Metabolites detected in early-maturity seeds of soybean cultivar Suinong14 at 70 days (negative-mode LC-MS)

Developing seeds of soybean (Glycine max) cultivar Suinong14 were collected at the early maturity stage, 70 days after sowing, during the period when storage protein and oil are being laid down. Suinong14 is the recurrent parent of a wild-soybean chromosome segment substitution population used to study seed protein and oil content. Extracts were surveyed by untargeted reverse-phase LC-MS in negative mode.

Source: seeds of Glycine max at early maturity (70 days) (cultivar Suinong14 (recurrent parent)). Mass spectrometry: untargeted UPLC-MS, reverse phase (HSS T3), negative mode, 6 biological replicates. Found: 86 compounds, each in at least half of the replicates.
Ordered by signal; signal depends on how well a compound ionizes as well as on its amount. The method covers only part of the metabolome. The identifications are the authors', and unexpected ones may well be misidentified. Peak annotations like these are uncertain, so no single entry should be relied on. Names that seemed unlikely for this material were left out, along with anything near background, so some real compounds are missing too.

9,10,13-TriHOME
Malic acid
Citric acid
Azelaic acid
9-HODE
Isocitric acid
Succinic acid
Aconitic acid
Gluconic acid
Uridine
Aspartic acid
2-Isopropylmalic acid
LPA 18:2
Guanosine
Glutamine
LPG 16:0
Abscisic acid
Malonic acid
Soyasaponin A1
LPE 16:0
12-OPDA
Soyacerebroside I
Leu-Asp
3-Methyl-2-oxovaleric acid
Asn-Ile
4-Hydroxycinnamic acid
Glyceric acid
Soyasaponin A3
Glutamic acid
Soyasaponin II
Glu-Val
Lys-Ile
Deoxyguanosine
Citrulline
Methionine
Asn-Leu
Serine
Orotic acid
GMP
Tryptophan
LPC 16:0
Pantothenic acid
N-Acetylglutamic acid
LPE 18:0
Nicotinic acid
Glu-Ile
Asn-Phe
UMP
N2-Acetylornithine
Gly-Ile
Gln-Pro
Citramalic acid
Leu-Leu
Glu-Leu
His-Leu
LPE 18:1
Glu-His
Leu-Ile
Methionine sulfoxide
Asn-Tyr
Gln-Leu
LPI 18:2
Ala-Ile
Ile-Trp
Arg-Leu
Gly-Phe
Leu-Gln
Gln-Ile
Ala-Asn
Leu-Val
Gln-Phe
Gly-Lys
Lys-Phe
Asp-Leu
Gly-Tyr
Leu-Ala
Ile-Phe
Ala-Leu
Gly-Trp
Glu-Glu
Glu-Ala
Gln-Ala
Gln-Tyr
Glycerol 3-phosphate
Pyridoxine
Leu-Tyr

Malic and citric acids are prominent, together with the oxylipins 9,10,13-TriHOME and 9-HODE. Glutamine and aspartic acid are also detected; glutamine, with asparagine, is a main form in which the mother plant supplies nitrogen to filling seeds. Abscisic acid, the hormone that drives seed maturation, is present, as are lysophospholipids and soyasaponins.